Title: Metabolites of untreated Pseudomonas aeruginosa PAK cells profiled by HILIC LC-MS

Pseudomonas aeruginosa PAK is a laboratory strain that is susceptible to polymyxin B, a last-line antibiotic that binds lipopolysaccharide and disrupts the bacterial outer membrane. Here untreated PAK cells were grown in cation-adjusted Mueller-Hinton broth to mid-exponential phase, sampled at the start of the experiment, quenched on dry ice and extracted with chloroform/methanol/water. Small polar and amphipathic metabolites in the extract were profiled by hydrophilic interaction chromatography coupled to Orbitrap mass spectrometry in both ion modes. This untreated sample serves as the baseline for comparisons with polymyxin B-treated cultures.

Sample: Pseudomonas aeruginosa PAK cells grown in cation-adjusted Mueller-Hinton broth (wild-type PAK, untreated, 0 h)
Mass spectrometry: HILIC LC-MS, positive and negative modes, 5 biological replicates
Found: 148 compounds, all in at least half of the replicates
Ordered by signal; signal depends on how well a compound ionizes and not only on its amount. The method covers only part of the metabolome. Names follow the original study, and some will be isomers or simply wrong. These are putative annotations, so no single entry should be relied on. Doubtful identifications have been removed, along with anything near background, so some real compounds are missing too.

metabolite,detected in
Myristic acid,5/5
Palmitic acid,5/5
Stearic acid,5/5
FA 18:1,5/5
FA 16:1,5/5
PG 34:1,5/5
PE 34:1,5/5
LPE 18:1,5/5
PG 34:2,5/5
PE 34:2,5/5
LPE 16:0,5/5
PG 32:0,5/5
Glutamic acid,5/5
Glycerol 3-phosphate,5/5
PG 32:1,5/5
PG 36:2,5/5
PE 32:1,5/5
Proline,5/5
LPE 16:1,5/5
Glycerophosphoglycerol,5/5
Citrulline,5/5
Leucine,5/5
LPG 18:1,5/5
GABA,5/5
AMP,5/5
Phenylalanine,5/5
Lauric acid,5/5
NAD+,5/5
Methionine,5/5
PE 36:2,5/5
FAD,5/5
ADP,5/5
Tyrosine,5/5
LPG 16:0,5/5
Valine,5/5
Caprylic acid,5/5
Lysine,5/5
Glycerophosphoethanolamine,5/5
Uracil,5/5
Phosphate,5/5
Aspartic acid,5/5
PG 30:0,5/5
Ile-Pro,5/5
Capric acid,5/5
Urocanic acid,5/5
GDP,5/5
Sulfate,5/5
Leu-Gly,5/5
Threonine,5/5
NADP+,5/5
Serine,5/5
PG 32:2,5/5
PE 32:2,5/5
Ile-Ala,5/5
Succinic acid,5/5
LPG 16:1,3/5
Ile-Val,5/5
Malic acid,5/5
Citric acid,5/5
Tryptophan,5/5
Hypoxanthine,5/5
Pyridoxamine 5'-phosphate,5/5
ATP,5/5
Leu-Thr,5/5
PE 30:1,5/5
dAMP,5/5
ADP-glycero-manno-heptose,5/5
Phenylacetic acid,5/5
PG 30:1,5/5
FA 10:0;OH,5/5
Ketoleucine,5/5
Adenine,5/5
PE 30:0,5/5
Hexose phosphate,5/5
3-Phosphoglyceric acid,5/5
Alanine,5/5
Riboflavin,5/5
3-Deoxy-D-manno-octulosonic acid,5/5
S-Adenosylhomocysteine,5/5
Xanthine,5/5
Glucose,5/5
Methionine sulfoxide,5/5
Ornithine,5/5
CMP,5/5
N-Acetylglucosamine,5/5
Ile-Tyr,5/5
dADP,5/5
Gluconic acid,5/5
Acetyl-CoA,5/5
Trehalose 6-phosphate,5/5
GMP,5/5
UDP-glucuronic acid,3/5
UDP-N-acetylglucosamine,5/5
Thiamine monophosphate,5/5
Cytosine,5/5
Glucosamine 6-phosphate,5/5
4-Hydroxyphenylpyruvic acid,5/5
UDP,5/5
Ile-Lys,5/5
1-Pyrroline-5-carboxylic acid,5/5
Adenosine,5/5
Glucose 6-phosphate,5/5
Lys-Val,5/5
Glu-Thr,5/5
UMP,5/5
Leu-Gln,5/5
UDP-glucose,5/5
Phosphoenolpyruvic acid,5/5
Sedoheptulose 7-phosphate,5/5
N2-Succinylornithine,5/5
Pseudouridine,5/5
Pantothenic acid,5/5
Leu-Lys,5/5
2-C-Methylerythritol 4-phosphate,5/5
Ile-Arg,5/5
Uridine,5/5
Guanine,5/5
Cystine,4/5
Coenzyme A,4/5
His-Leu,5/5
Ribose 5-phosphate,5/5
GTP,5/5
dCMP,5/5
Dihydroxyacetone phosphate,5/5
Xanthosine 5'-monophosphate,5/5
CDP,5/5
Arginine,5/5
UDP-N-acetylmuramic acid,5/5
Rhamnose,5/5
dTMP,4/5
dTDP,5/5
Formiminoglutamic acid,5/5
Phenylpyruvic acid,5/5
Phosphoserine,5/5
Thiamine,4/5
Dihydrouracil,5/5
Glutathione disulfide,5/5
Cytidine,5/5
N-Acetylglutamic acid,5/5
Gly-Pro,5/5
Glutamine,5/5
Ribose,5/5
Cyclic di-GMP,5/5
2-Oxoglutaric acid,5/5
"Fructose 1,6-bisphosphate",5/5
N-Acetylmuramic acid,5/5
Glu-Arg,5/5
ADP-ribose,4/5

Phosphatidylglycerols and phosphatidylethanolamines, mainly 34:1 and 34:2 species, appear together with their lyso forms and glycerophospho head-group fragments. These are the main phospholipid classes of Gram-negative membranes. Lipopolysaccharide and cell-wall precursors are also detected, including ADP-glycero-manno-heptose, 3-deoxy-D-manno-octulosonic acid (Kdo), UDP-N-acetylglucosamine and UDP-N-acetylmuramic acid. Ranks reflect peak height, which depends strongly on how well each compound ionizes. The leading saturated free fatty acids, palmitic and stearic acid in particular, may partly come from laboratory background.